Quercetin

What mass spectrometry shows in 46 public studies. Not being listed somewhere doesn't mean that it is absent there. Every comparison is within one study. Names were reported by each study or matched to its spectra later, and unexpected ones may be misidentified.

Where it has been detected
feces (Homo sapiens): 6 studies
wine (Vitis vinifera): 3 studies
leaf (Camellia sinensis): 2 studies
leaf (Vitis vinifera): 2 studies
bark (Acacia mearnsii): 1 study
leaf (Achyrocline satureioides): 1 study
leaf (Anteremanthus hatschbachii): 1 study
hindgut (Apis mellifera): 1 study
cell suspension culture (Arabidopsis thaliana): 1 study
leaf (Arnica montana): 1 study
leaf (Blanchetia heterotricha): 1 study
leaf (Camellia lanceoleosa): 1 study
root (Camellia lanceoleosa): 1 study
stem (Camellia lanceoleosa): 1 study
flower (Camellia lanceoleosa): 1 study
seed coat (Camellia lanceoleosa): 1 study
seed kernel (Camellia lanceoleosa): 1 study
seed (Chenopodium quinoa): 1 study
leaf (Chresta martii): 1 study
whole plant (Cremastra appendiculata): 1 study
xylem (Dalbergia odorifera): 1 study
floral nectar (Eriobotrya japonica): 1 study
honey (Eriobotrya japonica): 1 study
leaf (Espeletia spp.): 1 study
root (Fragaria x ananassa): 1 study
fruit (Fragaria x ananassa): 1 study
leaf (Ginkgo biloba): 1 study
root (Gossypium hirsutum): 1 study
stem (Hemerocallis citrina): 1 study
leaf (Hemerocallis citrina): 1 study
leaf (Lychnophora salicifolia): 1 study
flower bud (Malus domestica): 1 study
root (Monochasma savatieri): 1 study
leaf (Nicotiana tabacum): 1 study
seedling shoot (Oryza sativa): 1 study
root (Piper sarmentosum): 1 study
stem (Piper sarmentosum): 1 study
leaf (Pisum sativum): 1 study
berry (Ribes nigrum): 1 study
petal (Rosa chinensis): 1 study
bark (Salix integra): 1 study
flower (Salix songarica): 1 study
leaf (Salix songarica): 1 study
bark (Salix × jiangsuensis): 1 study
colon contents (Sus scrofa): 1 study
flower (Vitex negundo): 1 study
stem (Vitex negundo): 1 study
leaf (Vitex negundo): 1 study

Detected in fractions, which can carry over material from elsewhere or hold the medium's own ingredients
flower, culture medium (Dendrobium officinale): 1 study
root, root exudates (Glycine max): 1 study
leaf, aqueous extract (Ilex paraguariensis): 1 study
root, root exudates (Musa acuminata): 1 study
cultured cells, culture medium (Saccharomyces cerevisiae): 1 study

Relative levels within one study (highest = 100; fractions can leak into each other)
Camellia lanceoleosa: leaf 100, flower 81, seed coat 67, stem 30, down to seed kernel 7
Hemerocallis citrina: leaf 100, stem 7, flower 2, root 1

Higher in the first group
outdoor ambient vs phytotron natural long day at 18 °C, in ripe berries of blackcurrant (Ribes nigrum cv. Narve Viking): 1.5-fold (n=4)
Tuscan cv. Crognola vs commercial cv. Durone, 2016, in destoned fruits (flesh and skin) of sweet cherry Prunus avium: 17-fold (n=6)
Tuscan cv. Morellona vs commercial cv. Durone, 2016, in destoned fruits (flesh and skin) of sweet cherry Prunus avium: 4.3-fold (n=6)
esca scorched leaves vs healthy vines, in leaves of field-grown Vitis vinifera 'Malvasia Fina' vines: 2-fold (n=6)

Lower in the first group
cv. Morellona vs cv. Crognola, 2016 harvest, in destoned fruits (flesh and skin) of sweet cherry Prunus avium: 3.9-fold (n=6)

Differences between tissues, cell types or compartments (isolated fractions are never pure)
flower vs stem, in Vitex negundo: 1.6-fold lower (n=3)
flower vs leaf, in Vitex negundo: 1.9-fold lower (n=3)
flowers vs roots, in freeze-dried tissue of field-grown Hemerocallis citrina cv. Datonghuanghua plants: 7.9-fold higher (n=3, technical repeats)
flowers vs leaves, in freeze-dried tissue of field-grown Hemerocallis citrina cv. Datonghuanghua plants: 34-fold lower (n=3, technical repeats)
leaves vs roots, in freeze-dried tissue of field-grown Hemerocallis citrina cv. Datonghuanghua plants: 320-fold higher (n=3, technical repeats)
root vs leaf, in Camellia lanceoleosa: 4-fold lower (n=3)
seed kernel vs seed coat, in Camellia lanceoleosa: 8.6-fold lower (n=3)
stem vs leaf, in Camellia lanceoleosa: 2.9-fold lower (n=3)
stems vs roots, in freeze-dried tissue of field-grown Hemerocallis citrina cv. Datonghuanghua plants: 22-fold higher (n=3, technical repeats)